N-Acetylcarnosine

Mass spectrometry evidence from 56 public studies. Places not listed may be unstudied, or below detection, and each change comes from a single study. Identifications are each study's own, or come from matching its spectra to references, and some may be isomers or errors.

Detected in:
• blood plasma (Homo sapiens)	17 studies
• urine (Homo sapiens)	8 studies
• blood serum (Homo sapiens)	7 studies
• blood (Homo sapiens)	6 studies
• blood serum (Mus musculus)	4 studies
• red blood cells (Homo sapiens)	2 studies
• gastrocnemius muscle (Mus musculus)	2 studies
• blood plasma (Mus musculus)	2 studies
• quadriceps muscle (Mus musculus)	2 studies
• longissimus dorsi muscle (Ovis aries)	2 studies
• skeletal muscle (Capra hircus)	1 study
• feces (Felis catus)	1 study
• saliva (Homo sapiens)	1 study
• meconium (Homo sapiens)	1 study
• glioblastoma xenograft (Homo sapiens with Mus musculus)	1 study
• liver (Mus musculus)	1 study
• skeletal muscle (Mus musculus)	1 study
• striatum (Mus musculus)	1 study
• hippocampus (Mus musculus)	1 study
• brain (Mus musculus)	1 study
• blood serum (Rattus norvegicus)	1 study
• blood serum (Sus scrofa)	1 study
• biceps femoris muscle (Sus scrofa)	1 study

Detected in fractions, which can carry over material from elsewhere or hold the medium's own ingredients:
• red blood cells, erythrocytes (Homo sapiens)	1 study

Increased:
• 58 h vs 10 h fasting, in blood plasma of healthy young human volunteers: 5.1x (n=4)

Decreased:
• Jinhua vs Landrace × Yorkshire pigs, at 180 days of age, in biceps femoris muscle of 180-day-old pigs: 4.1x (n=6)
• elderly vs young adults, in whole blood of human donors: 3.8x (n=15)
• elderly vs young adults, in blood plasma from human donors: 3.1x (n=15)
• high-fat diet vs standard diet, NQO1 transgenic, in blood serum of adult male C57BL/6J mice: 1.9x (n=5)
• elderly vs young adults, in red blood cells separated from venous blood of human donors: 4.4x (n=15)

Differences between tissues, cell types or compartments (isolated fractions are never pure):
• plasma vs whole blood, in Homo sapiens: 1.9x higher (n=4)
• red blood cells vs plasma, after 10 h fasting, in Homo sapiens: 6.5x higher (n=4)